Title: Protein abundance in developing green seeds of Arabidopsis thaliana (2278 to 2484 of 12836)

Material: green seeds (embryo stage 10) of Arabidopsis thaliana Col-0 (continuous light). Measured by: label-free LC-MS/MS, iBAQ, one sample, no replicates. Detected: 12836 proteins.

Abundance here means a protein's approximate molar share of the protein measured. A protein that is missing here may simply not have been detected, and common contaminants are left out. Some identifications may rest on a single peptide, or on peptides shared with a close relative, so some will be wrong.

Pectinesterase inhibitor domain-containing protein (At3g12880) [AT3G12880]: 55 ppm; AT5G03880: 55 ppm; J domain-containing protein (At5g01390) [AT5G01390]: 55 ppm; Vesicle-associated protein 1-2 (PVA12) [Q9SHC8]: 55 ppm; Serine--glyoxylate aminotransferase (AGT1) [Q56YA5]: 55 ppm; Protein TOO MANY MOUTHS (TMM) [Q9SSD1]: 55 ppm; Protein phosphatase methylesterase 1 (At4g10050) [AT4G10050]: 55 ppm; RNA-binding (RRM/RBD/RNP motifs) family protein (At4g35785) [AT4G35785]: 55 ppm; Uncharacterized protein (At1g16770) [AT1G16770]: 55 ppm; Syntaxin-32 (SYP32) [Q9LK09]: 55 ppm; ATP-dependent Clp protease proteolytic subunit 3, chloroplastic (CLPP3) [Q9SXJ6]: 55 ppm; Malate dehydrogenase 2, peroxisomal (PMDH2) [Q9ZP05]: 55 ppm; Ubiquitin C-terminal hydrolase 12 (UBP12) [Q9FPT1]: 55 ppm; Endoglucanase 25 (KOR) [Q38890]: 54 ppm; PHD finger protein ALFIN-LIKE 4 (AL4) [O81488]: 54 ppm; small monomeric GTPase (At3g62560) [AT3G62560]: 54 ppm; ER membrane protein complex subunit 4 (At5g10780) [AT5G10780]: 54 ppm; Amine oxidase [copper-containing] zeta, peroxisomal (CuAOzeta) [Q8L866]: 54 ppm.
Eukaryotic translation initiation factor 3 subunit D (TIF3D1) [P56820]: 54 ppm; 14-3-3-like protein G-BOX factor 14 lambda (GRF6) [P48349]: 54 ppm; Adenine DNA glycosylase (MYH) [F4JRF4]: 54 ppm; AT5G47350: 54 ppm; Glycosyltransferase 6 (GT6) [Q9SZG1]: 54 ppm; Methionine S-methyltransferase (MMT1) [Q9LTB2]: 54 ppm; Coatomer subunit beta'-1 (At1g79990) [Q9CAA0]: 54 ppm; Sorting nexin 1 (SNX1) [Q9FG38]: 54 ppm; MA3 DOMAIN-CONTAINING TRANSLATION REGULATORY FACTOR 1 (MRF1) [Q94BR1]: 54 ppm; Large ribosomal subunit protein eL20x (RPL18AC) [Q9LUD4]: 54 ppm; Protein CURVATURE THYLAKOID 1D, chloroplastic (CURT1D) [Q8LDD3]: 54 ppm; Splicing factor U2af small subunit A (U2AF35A) [Q9S709]: 54 ppm; Succinate dehydrogenase [ubiquinone] iron-sulfur subunit 3, mitochondrial (SDH2-3) [Q9FJP9]: 54 ppm; (thale cress) hypothetical protein (At5g10830) [AT5G10830]: 54 ppm; Heterogeneous nuclear ribonucleoprotein Q (LIF2) [Q9ASP6]: 54 ppm; Early nodulin-like protein 17 (ENODL17) [Q39131]: 54 ppm; Protease Do-like 2, chloroplastic (DEGP2) [O82261]: 54 ppm; AT5G08540: 54 ppm.
Expansin-A15 (EXPA15) [O80622]: 54 ppm; Multiprotein-bridging factor 1a (MBF1A) [Q9SJI8]: 54 ppm; Autophagy-related protein 8a (ATG8A) [Q8LEM4]: 54 ppm; Cytochrome b561 and DOMON domain-containing protein At3g07570 (At3g07570) [Q0WRW8]: 53 ppm; Thiohydroximate-O-sulfate sulfur/sulfate-lyase (nitrile-forming) NSP2 (NSP2) [O49326]: 53 ppm; Oligopeptide transporter 3 (OPT3) [O23482]: 53 ppm; Molybdopterin synthase catalytic subunit (MOCS2) [O22827]: 53 ppm; SufE-like protein 1, chloroplastic/mitochondrial (SUFE1) [Q84W65]: 53 ppm; Receptor-like protein 51 (RLP51) [Q9SN38]: 53 ppm; ATP-dependent zinc metalloprotease FTSH 4, mitochondrial (FTSH4) [O80983]: 53 ppm; Ribulose-phosphate 3-epimerase (At3g01850) [AT3G01850]: 53 ppm; Methylcrotonoyl-CoA carboxylase subunit alpha, mitochondrial (MCCA) [Q42523]: 53 ppm; 25.3 kDa vesicle transport protein SEC22-1 (SEC221) [Q94AU2]: 53 ppm; Phytyl ester synthase 1, chloroplastic (PES1) [Q9ZVN2]: 53 ppm; Ribose-phosphate pyrophosphokinase 5, chloroplastic (PRS5) [O64888]: 53 ppm; Protein BUNDLE SHEATH DEFECTIVE 2, chloroplastic (BSD2) [Q9SN73]: 53 ppm; Mitochondrial import inner membrane translocase subunit TIM44-2 (TIM44-2) [Q5XF06]: 53 ppm; (thale cress) hypothetical protein (At5g04830) [AT5G04830]: 53 ppm.
Protein LPA3 (LPA3) [Q8H0W0]: 53 ppm; Glutathione S-transferase U17 (GSTU17) [Q9FUS8]: 53 ppm; Large ribosomal subunit protein bL12cx (RPL12C) [P36212]: 53 ppm; Pyridoxal 5'-phosphate synthase-like subunit PDX1.2 (PDX12) [Q9ZNR6]: 52 ppm; Large ribosomal subunit protein uL10x (RPP0C) [P57691]: 52 ppm; Peroxisomal and mitochondrial division factor 2 (PMD2) [Q9SHJ6]: 52 ppm; Beta-fructofuranosidase, insoluble isoenzyme CWINV1 (CWINV1) [Q43866]: 52 ppm; Ribokinase (RBSK) [A1A6H3]: 52 ppm; Enhancer of mRNA-decapping protein 4 (VCS) [Q9LTT8]: 52 ppm; At1g24050/T23E23_11 (At1g24050) [AT1G24050]: 52 ppm; Probable peroxygenase 3 (PXG3) [O22788]: 52 ppm; (thale cress) hypothetical protein (At1g23440) [AT1G23440]: 52 ppm; Protein NRT1/ PTR FAMILY 8.3 (NPF8.3) [P46032]: 52 ppm; Ornithine aminotransferase, mitochondrial (DELTA-OAT) [Q9FNK4]: 52 ppm; Aquaporin SIP1-1 (SIP1-1) [Q9M8W5]: 52 ppm; Proline--tRNA ligase, chloroplastic/mitochondrial (OVA6) [Q9FYR6]: 52 ppm; Nucleoside diphosphate kinase II, chloroplastic (NDPK2) [O64903]: 52 ppm; Acyl-CoA hydrolase 2 (ACH2) [F4HU51]: 52 ppm.
Protein trichome birefringence-like 1 (TBL1) [Q9LHL6]: 52 ppm; Vesicle-associated membrane protein 727 (VAMP727) [Q9M376]: 52 ppm; AP-2 complex subunit mu (AP2M) [O23140]: 52 ppm; Mitochondrial pyruvate carrier 1 (MPC1) [Q949R9]: 52 ppm; E3 ubiquitin-protein ligase RNF170 (At1g22510) [AT1G22510]: 51 ppm; Uncharacterized protein At1g36050 (At1g36050) [AT1G36050]: 51 ppm; Large ribosomal subunit protein bL21c (RPL21) [P51412]: 51 ppm; NAD(P)-binding Rossmann-fold superfamily protein (At1g66130) [AT1G66130]: 51 ppm; Putative BPI/LBP family protein At1g04970 (At1g04970) [Q9MAU5]: 51 ppm; Importin subunit alpha-4 (IMPA4) [O80480]: 51 ppm; AT5G43960: 51 ppm; 3-oxoacyl-[acyl-carrier-protein] reductase (At5g10050) [AT5G10050]: 51 ppm; Beta carbonic anhydrase 5, chloroplastic (BCA5) [Q94CE3]: 51 ppm; (thale cress) hypothetical protein (At3g15280) [AT3G15280]: 51 ppm; Light-harvesting complex-like protein 3 isotype 2, chloroplastic (LIL3.2) [Q6NKS4]: 51 ppm; Mitochondrial import inner membrane translocase subunit TIM8 (TIM8) [Q9XGY4]: 51 ppm; 2-oxoglutarate (2OG) and Fe(II)-dependent oxygenase superfamily protein (At5g48020) [AT5G48020]: 51 ppm; Probable acyl-activating enzyme 17, peroxisomal (AAE17) [F4KBF3]: 51 ppm.
Insulin-degrading enzyme-like 1, peroxisomal (PXM16) [O22941]: 51 ppm; Cytochrome b-c1 complex subunit 9, mitochondrial (QCR9) [Q9LXJ2]: 51 ppm; Cytochrome b6-f complex subunit 4 (petD) [P56774]: 51 ppm; PGLP1A [AT5G36790]: 51 ppm; Small ribosomal subunit protein uS9c (RPS9) [Q9XJ27]: 51 ppm; AT2G20930 protein (At2g20930) [AT2G20930]: 51 ppm; Outer envelope protein 80, chloroplastic (OEP80) [Q9C5J8]: 51 ppm; AT3G62370 protein (At3g62370) [AT3G62370]: 51 ppm; FGGY carbohydrate kinase domain-containing protein (At4g30310) [AT4G30310]: 51 ppm; Protein transport protein SEC23 B (SEC23B) [Q8H0S3]: 51 ppm; Receptor-like kinase TMK3 (TMK3) [Q9SIT1]: 51 ppm; Protein FATTY ACID EXPORT 1, chloroplastic (FAX1) [Q93V66]: 51 ppm; At2g32240/F22D22.1 (At2g32240) [AT2G32240]: 50 ppm; Monothiol glutaredoxin-S15, mitochondrial (GRXS15) [Q8LBK6]: 50 ppm; Very-long-chain (3R)-3-hydroxyacyl-CoA dehydratase PASTICCINO 2 (PAS2) [Q8VZB2]: 50 ppm; Glutathione S-transferase F10 (GSTF10) [P42761]: 50 ppm; 3-ketoacyl-CoA synthase 11 (KCS11) [O48780]: 50 ppm; Choline/ethanolaminephosphotransferase 2 (AAPT2) [O82568]: 50 ppm.
Probable beta-D-xylosidase 7 (BXL7) [Q9SGZ5]: 50 ppm; NAD(P)-binding Rossmann-fold superfamily protein (At1g76470) [AT1G76470]: 50 ppm; Protein HOMOLOG OF MAMMALIAN LYST-INTERACTING PROTEIN 5 (LIP5) [Q9SZ15]: 50 ppm; Probable hydroxyacylglutathione hydrolase 2, chloroplastic (GLX2-4) [Q8LDW8]: 50 ppm; Tryptophan--tRNA ligase, cytoplasmic (At3g04600) [Q9SR15]: 50 ppm; Probable cinnamyl alcohol dehydrogenase 9 (CAD9) [P42734]: 50 ppm; Glycerol-3-phosphate 2-O-acyltransferase 4 (GPAT4) [Q9LMM0]: 50 ppm; Probable serine/threonine protein phosphatase 2A regulatory subunit B''gamma (B''GAMMA) [Q8VZQ4]: 50 ppm; Protein TRIGALACTOSYLDIACYLGLYCEROL 5, chloroplastic (TGD5) [Q8VY77]: 50 ppm; Sphingosine-1-phosphate lyase (DPL1) [Q9C509]: 50 ppm; At1g75300 (At1g75300) [AT1G75300]: 50 ppm; Sister chromatid cohesion protein PDS5 homolog C (PDS5C) [Q8GUP3]: 50 ppm; Allene oxide synthase, chloroplastic (CYP74A) [Q96242]: 50 ppm; Protein EXORDIUM-like 4 (EXL4) [Q9FY71]: 50 ppm; Eukaryotic translation initiation factor 4B2 (EIF4B2) [Q9SAD7]: 50 ppm; (thale cress) hypothetical protein (At3g11800) [AT3G11800]: 50 ppm; Peroxisomal membrane protein PEX14 (PEX14) [Q9FXT6]: 50 ppm; Small ribosomal subunit protein eS4x (RPS4D) [Q8VYK6]: 50 ppm.
Large ribosomal subunit protein uL1y (RPL10AB) [P59230]: 50 ppm; At1g21080/T22I11_9 (At1g21080) [AT1G21080]: 50 ppm; Protein TIC 22-like, chloroplastic (TIC22L) [F4J469]: 49 ppm; AT3G24200: 49 ppm; Coatomer subunit epsilon-1 (At1g30630) [Q9SA78]: 49 ppm; UDP-glucose 6-dehydrogenase 4 (UGD4) [Q9FM01]: 49 ppm; Jacalin-related lectin 36 (JAL36) [Q9LIF8]: 49 ppm; Eukaryotic peptide chain release factor subunit 1-1 (ERF1-1) [Q39097]: 49 ppm; Uncharacterized protein (At1g14210) [AT1G14210]: 49 ppm; Zeta-carotene desaturase, chloroplastic/chromoplastic (ZDS1) [Q38893]: 49 ppm; Rhodanese/Cell cycle control phosphatase superfamily protein (At3g59780) [AT3G59780]: 49 ppm; Spermine synthase (SPMS) [Q94BN2]: 49 ppm; Bifunctional protein FolD 4, chloroplastic (FOLD4) [O65271]: 49 ppm; Chitinase domain-containing protein 1 (At4g01040) [AT4G01040]: 49 ppm; AT1G48860: 49 ppm; NAD(P)-binding Rossmann-fold superfamily protein (At5g15910) [AT5G15910]: 49 ppm; Rhodanese-like domain-containing protein 11, chloroplastic (STR11) [Q0WWT7]: 49 ppm; 1-aminocyclopropane-1-carboxylate oxidase homolog 7 (At1g04380) [P93821]: 49 ppm.
AT4G29260: 49 ppm; Peptidyl-prolyl cis-trans isomerase CYP19-2 (CYP19-2) [Q9SKQ0]: 49 ppm; Dehydrogenase/reductase SDR family member FEY (FEY) [F4JJR8]: 49 ppm; DSI-1VOC (At1g07645) [AT1G07645]: 49 ppm; DNA repair RAD52-like protein 1, mitochondrial (RAD52-1) [Q9FVV7]: 49 ppm; Spliceosome associated protein-like (At4g21660) [AT4G21660]: 49 ppm; Translocase of chloroplast 159, chloroplastic (TOC159) [O81283]: 49 ppm; Nudix hydrolase 1 (NUDT1) [Q9CA40]: 49 ppm; Biotin synthase, mitochondrial (BIO2) [P54967]: 49 ppm; DUF946 family protein (DUF946) (At2g44260) [AT2G44260]: 49 ppm; (thale cress) hypothetical protein (At3g22850) [AT3G22850]: 49 ppm; Nuclear transport factor 2 (NTF2) [Q9FME2]: 49 ppm; Sks8 (At1g21850) [AT1G21850]: 49 ppm; RNA-binding protein BRN1 (BRN1) [Q8LFS6]: 49 ppm; Tryptophan synthase alpha chain, chloroplastic (TSA1) [Q42529]: 49 ppm; GDSL esterase/lipase At5g45670 (At5g45670) [Q9FK75]: 49 ppm; Small ribosomal subunit protein uS5c (rps5) [P93014]: 48 ppm; Ubiquitin-conjugating enzyme E2 13 (UBC13) [Q42541]: 48 ppm.
(thale cress) hypothetical protein (At3g48140) [AT3G48140]: 48 ppm; Nudix hydrolase 14, chloroplastic (NUDT14) [Q9SZ63]: 48 ppm; ATPase GET3B (GET3B) [A1L4Y1]: 48 ppm; Selenoprotein O (At5g13030) [AT5G13030]: 48 ppm; Enoyl-CoA delta isomerase 3 (ECI3) [O23300]: 48 ppm; Large ribosomal subunit protein uL6x (RPL9D) [Q9SZX9]: 48 ppm; Large ribosomal subunit protein eL14z (RPL14A) [Q9SIM4]: 48 ppm; Sugar transporter ERD6-like 4 (At1g19450) [Q93YP9]: 48 ppm; Cytochrome P450 710A2 (CYP710A2) [O64698]: 48 ppm; Short-chain dehydrogenase reductase 3c (SDR3c) [O80714]: 48 ppm; Glucan endo-1,3-beta-glucosidase 13 (At5g56590) [Q9FJU9]: 48 ppm; Monodehydroascorbate reductase 4, peroxisomal (MDAR4) [Q9LK94]: 48 ppm; Succinate--CoA ligase [ADP-forming] subunit alpha-2, mitochondrial (At5g23250) [Q8LAD2]: 48 ppm; Uncharacterized protein (At5g42765) [AT5G42765]: 48 ppm; Aldo-keto reductase family 4 member C10 (AKR4C10) [Q84TF0]: 48 ppm; Probable pectinesterase/pectinesterase inhibitor 35 (PME35) [Q9LYT5]: 48 ppm; Chitinase-like protein (At1g08530) [AT1G08530]: 48 ppm; ATPase b'-subunit (At4g32260) [AT4G32260]: 48 ppm.
Uncharacterized protein At2g34460, chloroplastic (At2g34460) [Q8H124]: 48 ppm; Partner of Y14 and mago (PYM) [Q9LPZ4]: 48 ppm; Tetratricopeptide SHNi-TPR domain-containing protein (At4g37210) [AT4G37210]: 48 ppm; AT4G15050: 48 ppm; Trafficking protein particle complex subunit (At1g51160) [AT1G51160]: 48 ppm; Desiccation-like protein (At1g47980) [AT1G47980]: 48 ppm; (thale cress) hypothetical protein (At1g23205) [AT1G23205]: 48 ppm; Probable pectinesterase/pectinesterase inhibitor 44 (PME44) [Q9SMY7]: 48 ppm; Endoplasmic reticulum vesicle transporter protein (At3g22290) [AT3G22290]: 48 ppm; Flavonol 3-O-glucosyltransferase (UGT78D2) [Q9LFJ8]: 48 ppm; 14-3-3-like protein GF14 mu (GRF9) [Q96299]: 48 ppm; Glutamyl-tRNA(Gln) amidotransferase subunit A, chloroplastic/mitochondrial (GATA) [Q9LI77]: 48 ppm; CDK5RAP3 protein homolog (At5g06830) [Q9FG23]: 47 ppm; Signal recognition particle subunit SRP68 (At5g61970) [AT5G61970]: 47 ppm; Long chain acyl-CoA synthetase 7, peroxisomal (LACS7) [Q8LKS5]: 47 ppm; Beta-amylase 1, chloroplastic (BAM1) [Q9LIR6]: 47 ppm; Pectin lyase-like superfamily protein (At4g23500) [AT4G23500]: 47 ppm; Protein CROWDED NUCLEI 4 (CRWN4) [Q9FLH0]: 47 ppm.
GRF1-interacting factor 1 (GIF1) [Q8L8A5]: 47 ppm; GDSL esterase/lipase At1g74460 (At1g74460) [Q9CA68]: 47 ppm; TSBtype2 [AT5G38530]: 47 ppm; ERAD-associated E3 ubiquitin-protein ligase component HRD3A (HRD3A) [Q9LM25]: 47 ppm; Serine/arginine-rich SC35-like splicing factor SCL30A (SCL30A) [Q9LHP2]: 47 ppm; Vacuolar protein sorting-associated protein 26A (VPS26A) [Q9FJD0]: 47 ppm; Chloride channel protein CLC-a (CLC-A) [P92941]: 47 ppm; Ran-binding protein 1 homolog c (RANBP1C) [P92985]: 47 ppm; Eukaryotic translation initiation factor 6-2 (EIF6-2) [Q9M060]: 47 ppm.